**Metabolites detected in whole brain of mice on a normal diet (positive ion mode)**

Whole brains from mice fed a standard chow diet were profiled by untargeted liquid chromatography–mass spectrometry with positive electrospray ionization. These mice served as normal-diet controls in a study linking high-fat feeding, gut flora disturbance and the bacterial metabolite deaminotyrosine to chronic inflammatory pain. Positive mode favours basic and choline-containing molecules such as amino acids, acylcarnitines and phosphatidylcholines.

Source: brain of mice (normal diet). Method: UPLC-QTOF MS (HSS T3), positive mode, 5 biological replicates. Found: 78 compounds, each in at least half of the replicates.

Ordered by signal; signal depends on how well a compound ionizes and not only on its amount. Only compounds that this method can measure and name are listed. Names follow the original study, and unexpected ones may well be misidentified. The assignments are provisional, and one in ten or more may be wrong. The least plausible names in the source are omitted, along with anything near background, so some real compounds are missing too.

LPC 16:0; LPC 18:1; LPC 18:0; LPC 22:6; LPE 22:6; Creatine; LPE 18:1; LPC 20:4; LPE 20:4; Hypoxanthine; PE 16:0_22:6; LPC 18:2; Oleoyl ethanolamide; Phosphate; Carnitine; LPC 16:1; LPE 16:0.
Nicotinamide; Phenylalanine; LPE 18:0; Glutamic acid; MG 18:1; MG 20:4; CAR 18:0; LPE P-16:0; Aspartic acid; Palmitoylethanolamide; Tryptophan; Leucine; Proline; Alanine; Phosphocholine; Pantothenic acid; Inosine.
Cholesterol; LPE P-18:0; PE 16:0_20:4; CAR 14:0; CAR 2:0; LPE 18:2; Glutamine; Tyrosine; LPC 14:0; N-Acetylaspartylglutamic acid; PC 14:0_16:0; Glucose 6-phosphate; Cysteine-glutathione disulfide; Urea; LPE 16:1; Histidine; N-Acetylaspartic acid.
N-Acetylneuraminic acid; Fructose 1,6-bisphosphate; FAD; Glutathione; 5'-Methylthioadenosine; AMP; Leu-Glu; Spermidine; PE O-18:1/22:6; gamma-Glu-Glu; Riboflavin; Methionine; Guanosine; Leu-Pro; Stearoyl ethanolamide; Glutathione disulfide; Spermine.
Carnosine; Lysine; NAD+; Valine; Phosphoethanolamine; Sphingosine; Uracil; Adenine; 4'-Phosphopantothenic acid; Glycerophosphocholine.

Lysophosphatidylcholines (16:0, 18:1, 18:0, 22:6) and lysophosphatidylethanolamines dominate the list, with creatine also strongly detected. Brain-associated compounds include N-acetylaspartylglutamic acid, N-acetylaspartic acid and carnosine, and several N-acylethanolamines (oleoyl, palmitoyl and stearoyl ethanolamide) are present. Signal strength depends on ionization efficiency, so ranks are not a direct measure of relative amounts.